== Metabolites in Changsha stinky tofu brine after 30 days of fermentation versus fresh brine ==

Stinky tofu brine is made by fermenting vegetables, mushrooms and soybean products in salt water, where a mixed bacterial community develops over weeks. In this comparison, brine at 30 days of fermentation was set against brine at the start, using untargeted positive-mode LC-MS. Of particular interest is how bacteria convert the aromatic amino acids into indole and phenol compounds that give the product its pungent smell.

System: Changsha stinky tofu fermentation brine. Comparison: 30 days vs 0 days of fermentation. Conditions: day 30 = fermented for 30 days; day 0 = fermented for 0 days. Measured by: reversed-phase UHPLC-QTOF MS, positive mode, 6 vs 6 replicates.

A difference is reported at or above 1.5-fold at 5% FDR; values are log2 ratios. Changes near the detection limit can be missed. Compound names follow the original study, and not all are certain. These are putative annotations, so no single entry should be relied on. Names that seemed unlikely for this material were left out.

Of 82 compounds tested, 25 were higher and 27 lower in “day 30” than in “day 0”.

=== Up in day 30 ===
name,log2 fold change,consistent replicates
Indole-3-acetic acid,+10.8,6/6
Indole-3-propionic acid,+9.9,6/6
2-Piperidone,+5.8,6/6
Indolelactic acid,+4.8,6/6
Indole-3-carboxylic acid,+4.3,6/6
Indole-3-carboxaldehyde,+3.8,6/6
Phenylacetic acid,+3.1,6/6
N-Acetylputrescine,+2.9,6/6
N-Acetylglutamic acid,+2.3,6/6
Tyramine,+2.2,6/6
Trp-Ile,+2.2,6/6
Ile-Leu,+2.1,6/6
Ile-Ala,+2.1,6/6
Phe-Ala,+2.1,6/6
Phe-Ile,+1.8,6/6
Phenethylamine,+1.8,6/6
Pantothenic acid,+1.7,6/6
Tetramethylpyrazine,+1.4,6/6
Inosine,+1.3,6/6
Pipecolic acid,+1.2,6/6
Valine,+1.1,6/6
Val-Phe,+0.9,6/6
Tyr-Leu,+0.9,6/6
Lys-Leu,+0.8,6/6
Ala-Ile,+0.8,6/6

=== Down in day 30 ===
compound,log2 fold change,consistent replicates
Daidzin,-7.7,6/6
Choline,-5.7,6/6
gamma-Glu-Leu,-5.1,6/6
3'-AMP,-5.0,6/6
Proline,-4.6,6/6
Pyroglutamic acid,-4.0,6/6
LPC 16:0,-3.8,6/6
Adenosine,-3.4,6/6
Tryptophan,-3.3,6/6
LPC 18:2,-3.0,6/6
LPE 16:0,-3.0,6/6
LPC 18:1,-2.9,6/6
Isoleucine,-2.9,6/6
Val-Pro,-2.8,6/6
Phenylalanine,-2.6,6/6
Arginine,-2.5,6/6
Tyrosine,-2.4,6/6
LPE 18:2,-2.1,6/6
Lysine,-2.1,6/6
Dehydrosoyasaponin I,-1.8,6/6
Soyasaponin I,-1.8,6/6
Glutamic acid,-1.5,6/6
Genistein,-1.5,6/6
Guanosine,-1.2,6/6
Daidzein,-1.1,6/6
Nicotinic acid,-1.0,6/6
5-Hydroxymethylfurfural,-0.6,6/6

Indole-3-acetic acid and indole-3-propionic acid are the largest increases, while tryptophan declines. Most free amino acids, choline, lysophospholipids and the soy glycoside daidzin decrease. Meanwhile 2-piperidone, a product of bacterial lysine breakdown, and several short peptides increase. Names come from untargeted library matching and should be treated as putative.